# 10-Hydroxystearic acid

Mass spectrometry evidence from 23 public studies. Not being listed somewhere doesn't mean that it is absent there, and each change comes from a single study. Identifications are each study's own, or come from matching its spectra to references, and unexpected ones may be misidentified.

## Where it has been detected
feces (Homo sapiens)  5 studies
feces (Mus musculus)  5 studies
feces (Felis catus)  1 study
cecal contents (Gallus gallus)  1 study
colostrum (Homo sapiens)  1 study
breast milk (Homo sapiens)  1 study
colon contents (Mus musculus)  1 study
intestinal contents (Mus musculus)  1 study
feces (Mus musculus with Limosilactobacillus fermentum)  1 study
cecal contents (Mus musculus)  1 study
cecal content (Rattus norvegicus)  1 study
feces (Sus scrofa)  1 study
supragingival dental plaque (microbial community with Homo sapiens)  1 study
stinky tofu brine (microbial community with Glycine max)  1 study

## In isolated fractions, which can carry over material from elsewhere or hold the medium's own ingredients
cultured cells, culture medium (Lacticaseibacillus rhamnosus)  1 study
cultured cells, culture medium (Limosilactobacillus fermentum)  1 study

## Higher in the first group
feces of pet cats; alimentary small cell lymphoma vs healthy: 7.5-fold (n=11)
Changsha stinky tofu fermentation brine; 15 days vs 0 days of fermentation: 18-fold (n=6)
Changsha stinky tofu fermentation brine; 30 days vs 0 days of fermentation: 38-fold (n=6)
Changsha stinky tofu fermentation brine; 45 days vs 0 days of fermentation: 56-fold (n=6)
Changsha stinky tofu fermentation brine; 60 days vs 0 days of fermentation: 38-fold (n=6)

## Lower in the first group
feces of female C57BL/6J mice; antibiotic treatment vs untreated: 670-fold (n=8)